DG 22:6_22:6

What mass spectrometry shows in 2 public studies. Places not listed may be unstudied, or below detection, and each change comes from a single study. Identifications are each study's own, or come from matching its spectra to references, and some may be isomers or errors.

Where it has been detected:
* kidney marrow (Danio rerio): 1 study
* cultured cells (Emiliania huxleyi): 1 study
* cultured cells (Emiliania huxleyi with Emiliania huxleyi virus): 1 study